## Free fatty acids in sensory-defective versus extra virgin olive oils (Olea europaea) from Lesvos

Olive oils were extracted with methanol–water and the polar fraction was profiled by reversed-phase liquid chromatography with high-resolution mass spectrometry in negative ion mode. Extra virgin oils from the Kolovi and Adramytiani varieties grown on Lesvos were compared with oils that a sensory panel judged defective. The defective set includes local oils and reference oils graded rancid, fusty or muddy. These defects usually arise from fermentation of stored olives, microbial growth or oxidation, and they lower an oil's commercial grade.

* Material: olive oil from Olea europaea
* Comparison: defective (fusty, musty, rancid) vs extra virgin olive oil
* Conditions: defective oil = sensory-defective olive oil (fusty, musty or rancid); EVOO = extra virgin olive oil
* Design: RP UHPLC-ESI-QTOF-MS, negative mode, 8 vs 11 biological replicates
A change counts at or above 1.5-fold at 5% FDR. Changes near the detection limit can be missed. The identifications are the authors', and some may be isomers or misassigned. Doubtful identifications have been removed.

Of 15 compounds compared, 4 were higher and none lower in “defective oil” than in “EVOO”.

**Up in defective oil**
* Palmitoleic acid [5.3-fold, 8/8 agree]
* cis-Eicosenoic acid [3.1-fold, 8/8 agree]
* Oleic acid [2.2-fold, 8/8 agree]
* Tricosanoic acid [1.7-fold, 8/8 agree]

All four compounds listed are long- or very-long-chain free fatty acids, led by palmitoleic, eicosenoic and oleic acids, and all are higher in the defective oils. This matches the higher free acidity expected when triacylglycerols are broken down in poorly handled olives or oils. The extract captures free fatty acids, not the oil's total fatty acid composition, and the defective set includes reference oils of unknown variety and origin. The defective group has more replicates than the six defective oils described, so some are repeat measurements of the same oil.